Title: Positive-mode metabolites in blood serum of dairy goats under normal conditions

Blood serum from dairy goats kept without heat stress was profiled by untargeted reversed-phase LC-MS in positive ion mode. These animals were controls in a study of heat stress and melatonin supplementation. Annotations rest on spectral library matching.

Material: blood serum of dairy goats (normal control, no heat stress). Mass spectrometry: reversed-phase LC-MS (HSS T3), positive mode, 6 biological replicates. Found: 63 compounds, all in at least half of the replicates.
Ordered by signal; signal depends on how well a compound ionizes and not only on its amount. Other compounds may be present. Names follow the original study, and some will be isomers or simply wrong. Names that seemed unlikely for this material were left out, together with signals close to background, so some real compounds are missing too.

Isoleucine; LPC 18:2; Tryptophan; Valine; LPC 20:4; LPC 18:1; CAR 2:0; Trimethylamine N-oxide; Methionine; LPC 16:1; LPC 17:0; LPC 15:0; Carnitine; Pipecolic acid; Taurocholic acid; Creatine; Kynurenine; LPC 18:3; Phenylacetylglycine; Arginine; Inosine; LPC 20:3; CAR 3:0; Lysine; LPC 18:0; LPE 18:1; Glutamine; LPC 20:5; Creatinine; Hypoxanthine.
Citrulline; Dimethylarginine; LPC 22:5; N6,N6,N6-Trimethyllysine; LPC 22:6; Glycerophosphocholine; Guanosine; gamma-Glu-Leu; Histidine; Ornithine; Deoxycarnitine; PE 16:0_18:2; Carnosine; Nicotinamide; Cinnamoylglycine; CAR 5:0; 3-Hydroxyisovalerylcarnitine; Taurine; CAR 4:0; Sphingosine; 3-Aminoisobutyric acid; Xanthine; N6-Acetyllysine; Pantothenic acid; 4-Acetamidobutanoic acid; Acetylglycine; Pro-Hyp; Cytidine; Ala-Leu; CAR 16:0.
Indolelactic acid; Hydroxyhippuric acid; Phenylacetylglutamine.

Branched-chain amino acids, tryptophan and lysophosphatidylcholines dominate the list. Acetylcarnitine, carnitine, creatine and trimethylamine N-oxide are also prominent.